# Taurochenodeoxycholic acid

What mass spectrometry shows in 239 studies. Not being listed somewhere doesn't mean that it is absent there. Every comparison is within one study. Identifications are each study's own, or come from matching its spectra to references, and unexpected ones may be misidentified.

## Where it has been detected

  blood plasma (Homo sapiens): 31 studies
  blood serum (Homo sapiens): 27 studies
  blood serum (Mus musculus): 24 studies
  feces (Mus musculus): 21 studies
  liver (Mus musculus): 21 studies
  feces (Homo sapiens): 17 studies
  cecal contents (Mus musculus): 10 studies
  blood plasma (Mus musculus): 7 studies
  blood serum (Rattus norvegicus): 7 studies
  blood plasma (Bos taurus): 5 studies
  colon contents (Mus musculus): 5 studies
  liver (Rattus norvegicus): 4 studies
  blood serum (Sus scrofa): 4 studies
  cecal contents (Gallus gallus): 3 studies
  blood plasma (Rattus norvegicus): 3 studies
  blood serum (Gallus gallus): 2 studies
  meconium (Homo sapiens): 2 studies
  liver (Homo sapiens): 2 studies
  intestinal contents (Larimichthys crocea): 2 studies
  intestinal contents (Mus musculus): 2 studies
  liver (Oncorhynchus mykiss): 2 studies
  cecal contents (Rattus norvegicus): 2 studies
  feces (Rattus norvegicus): 2 studies
  jejunal contents (Sus scrofa): 2 studies
  blood plasma (Sus scrofa): 2 studies
  jejunal contents (Anas platyrhynchos): 1 study
  liver (Bos grunniens): 1 study
  jejunum (Bos grunniens): 1 study
  jejunum (Bos grunniens with Escherichia coli): 1 study
  jejunum (Bos grunniens with Escherichia coli with Pediococcus pentosaceus): 1 study
  jejunal contents (Bos taurus): 1 study
  feces (Bos taurus): 1 study
  blood serum (Bos taurus): 1 study
  rectal contents (Bos taurus): 1 study
  blood serum (Canis lupus familiaris): 1 study
  blood plasma (Capra hircus): 1 study
  blood serum (Capra hircus): 1 study
  hindgut (Cyprinus carpio): 1 study
  hindgut (Cyprinus carpio with Aeromonas hydrophila): 1 study
  liver (Eleutheronema tetradactylum): 1 study
  intestine (Eleutheronema tetradactylum): 1 study
  feces (Felis catus): 1 study
  cecum (Gallus gallus): 1 study
  jejunal contents (Gallus gallus): 1 study
  liver (Gallus gallus): 1 study
  umbilical cord blood (Homo sapiens): 1 study
  colostrum (Homo sapiens): 1 study
  dried blood spot (Homo sapiens): 1 study
  pancreas (Homo sapiens): 1 study
  colon (Macaca fascicularis): 1 study
  feces (Manis javanica with Manis pentadactyla): 1 study
  duodenal contents (Mus musculus): 1 study
  jejunal contents (Mus musculus): 1 study
  ileal contents (Mus musculus): 1 study
  heart left ventricle (Mus musculus): 1 study
  jejunum (Mus musculus): 1 study
  skin wound (Mus musculus): 1 study
  skin (Mus musculus): 1 study
  heart (Mus musculus): 1 study
  colon (Mus musculus): 1 study
  intestinal contents (Mus musculus with Escherichia coli): 1 study
  stomach (Mus musculus): 1 study
  visceral white adipose tissue (Mus musculus): 1 study
  placenta (Mus musculus): 1 study
  quadriceps muscle (Mus musculus): 1 study
  brain (Mus musculus): 1 study
  blood plasma (Ovis aries): 1 study
  colonic contents (Ovis aries): 1 study
  blood serum (Ovis aries): 1 study
  ileal contents (Rattus norvegicus): 1 study
  esophagus (Rattus norvegicus): 1 study
  intestinal contents (Rattus norvegicus): 1 study
  intestine (Seriola dumerili): 1 study
  intestinal contents (Siniperca chuatsi): 1 study
  jejunal contents (Sus scrofa with Limosilactobacillus reuteri): 1 study
  colon contents (Sus scrofa): 1 study
  jejunal contents (Sus scrofa with Limosilactobacillus vaginalis): 1 study
  liver (Sus scrofa): 1 study

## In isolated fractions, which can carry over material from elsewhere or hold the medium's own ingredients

  duodenum, mucus (Camelus bactrianus): 1 study
  jejunum, mucus (Camelus bactrianus): 1 study
  ileum, mucus (Camelus bactrianus): 1 study
  hepatocytes, culture medium (Rattus norvegicus): 1 study

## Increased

  preterm vs term delivery, both without PCOS — mid-trimester blood plasma of pregnant women — 2x (n=41)
  Parkinson's disease vs healthy controls — human blood plasma — 2x (n=20)
  transplant recipients at acute GVHD onset vs healthy sibling donors — human EDTA blood plasma from adults in HLA-identical sibling stem cell transplant pairs — 2.5x (n=26)
  cholecystectomy vs sham operation, 6 weeks after surgery — serum of C57BL/6 mice — 2.8x (n=6)
  gefitinib vs untreated, in NSCLC model — serum of mice — 5.2x (n=8)
  high-fat diet vs standard diet, wild type — blood serum of adult male C57BL/6J mice — 1.9x (n=4)
  liver cirrhosis vs healthy — human blood serum — 44x (n=26)
  end-stage renal disease vs healthy — blood serum of adults — 2.7x (n=68)
  calorie restriction (fasted overnight) vs ad libitum feeding (not fasted) — blood serum of 87-week-old female C57BL/6J mice — 2x (n=8)
  high-fat diet vs normal diet, 56 days — caecal content of male C57BL/6J mice — 2.3x (n=7)
  taurochenodeoxycholic acid (100 µM, 72 h) vs no bile acid — cultures of Lactobacillus reuteri GZ-1 in MRS medium — 190x (n=6)
  hyocholic acid (100 µM, 72 h) vs no bile acid — cultures of Lactobacillus reuteri GZ-1 in MRS medium — 3.3x (n=6)
  oncolytic VSVΔ51 injection vs PBS — feces of female mice — 7.3x (n=4)
  vancomycin vs saline, day 7 — feces of female C57BL/6J mice — 2.9x (n=5)
  linezolid vs saline, day 7 — feces of female C57BL/6J mice — 2.9x (n=5)
  NAFLD-inducing high-fat diet vs normal diet — feces of mice — 2.8x (n=6)
  antibiotic treatment vs none, both PRV-infected (2 dpi) — feces of mice — 2.3x (n=4)
  paeonol 50 mg/kg vs vehicle, both with 3% DSS colitis — feces of male BALB/c mice — 3.3x (n=7)
  paeonol 100 mg/kg vs vehicle, both with 3% DSS colitis — feces of male BALB/c mice — 9x (n=8)
  sulfasalazine 500 mg/kg vs vehicle, both with 3% DSS colitis — feces of male BALB/c mice — 9.1x (n=8)
  inflammatory bowel disease vs healthy controls — human feces — 8.9x (n=43)
  antibiotic treatment vs untreated — feces of female C57BL/6J mice — 75x (n=8)
  myocardial ischemia-reperfusion (infarct border zone) vs sham — left ventricular myocardium of male C57BL/6J mice — 23x (n=8)
  oral L. vaginalis strain 244 vs PEDV infection alone — jejunal contents of neonatal piglets — 4.4x (n=3)
  Malus hupehensis leaf extract (1.68 g/kg, 10 days) vs saline, both with carbon tetrachloride-induced liver injury — liver of male C57BL/6J mice — 2x (n=7)
  high-fat diet vs chow diet (12 weeks) — liver of male C57BL/6J mice — 1.7x (n=8)
  Cth knockout vs wild type, both H. pylori-infected — gastric tissue of H. pylori-infected C57BL/6 mice — 2x (n=8)

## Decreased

  high-fat high-fructose diet vs basal diet (10 weeks) — blood plasma of male Sprague-Dawley rats — 2.9x (n=6)
  spontaneously hypertensive rats vs Wistar-Kyoto rats — blood plasma of 40-week-old rats — 5.5x (n=6)
  transplant recipients without GvHD (day 90) vs healthy sibling donors — EDTA blood plasma of adults — 1.8x (n=31)
  gefitinib plus LGG vs gefitinib alone, in NSCLC model — serum of mice — 4.7x (n=8)
  oxymatrine 160 mg/kg (8 weeks) vs untreated, both on high-fat diet — serum of Sprague-Dawley rats — 1.8x (n=6)
  fatal vs asymptomatic COVID-19 — serum of adult COVID-19 patients without major comorbidities — 2.6x (n=16)
  non-absorbable antibiotics vs saline, both after total lung irradiation — feces of mice — 12x (n=6)
  3% DSS colitis (7 days) vs untreated control — feces of male BALB/c mice — 16x (n=8)
  phytosterols (500 mg/kg/day, 13 weeks) vs vehicle, both on a high-fat diet — liver of male Sprague-Dawley rats with high-fat diet-induced hyperlipidemia — 2x (n=6)
  Rhein hydrogel vs vehicle — biofilm-infected diabetic skin wound tissue of C57BL/6J mice — 3.8x (n=3)

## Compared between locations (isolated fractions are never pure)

  colonic vs duodenal contents, control mice — Mus musculus — 11x lower (n=6)
  ileal vs duodenal Peyer's patches — Camelus bactrianus mucus — 10x lower (n=6)